11,12-EET

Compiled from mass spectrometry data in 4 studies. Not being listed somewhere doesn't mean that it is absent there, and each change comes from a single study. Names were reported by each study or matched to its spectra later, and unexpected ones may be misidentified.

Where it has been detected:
HD11 cells (Gallus gallus)  1 study
blood plasma (Homo sapiens)  1 study
microglia (Mus musculus)  1 study
bronchoalveolar lavage fluid (Mus musculus)  1 study
bronchoalveolar lavage fluid (Mus musculus with Influenza A virus)  1 study

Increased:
influenza PR8 infection (6 days) vs mock (PBS, 19 days) [bronchoalveolar lavage fluid of C57BL/6 mice]: 2.1x (n=4)
influenza PR8 infection (day 3) vs PBS mock [bronchoalveolar lavage fluid of C57BL/6 mice]: 2.2x (n=5)
influenza PR8 infection (day 6) vs PBS mock [bronchoalveolar lavage fluid of C57BL/6 mice]: 6.8x (n=5)
influenza PR8 infection (day 9) vs PBS mock [bronchoalveolar lavage fluid of C57BL/6 mice]: 9.1x (n=5)
influenza PR8 infection (day 11) vs PBS mock (day 11) [bronchoalveolar lavage fluid of C57BL/6 mice]: 2.9x (n=5)
influenza X31 day 5 vs mock (PBS, day 13) [bronchoalveolar lavage fluid of C57BL/6 mice]: 2.7x (n=4)
influenza X31 day 7 vs mock (PBS, day 13) [bronchoalveolar lavage fluid of C57BL/6 mice]: 3.5x (n=4)
influenza PR8 day 6 vs mock (PBS, day 13) [bronchoalveolar lavage fluid of C57BL/6 mice]: 5.3x (n=4)
influenza PR8 day 9 vs mock (PBS, day 13) [bronchoalveolar lavage fluid of C57BL/6 mice]: 5.1x (n=4)
influenza PR8 day 13 vs mock (PBS), both at day 13 [bronchoalveolar lavage fluid of C57BL/6 mice]: 2.3x (n=4)
L. reuteri LR21 treatment vs none, both with LPS [chicken HD11 macrophage cells]: 2.1x (n=5)

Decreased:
non-survivors vs survivors, at the start of CRRT [blood plasma of patients with sepsis-associated acute kidney injury receiving continuous renal replacement therapy]: 6.5x (n=21)
non-survivors vs survivors, after 72 h of CRRT [blood plasma of patients with sepsis-associated acute kidney injury receiving continuous renal replacement therapy]: 7.2x (n=22)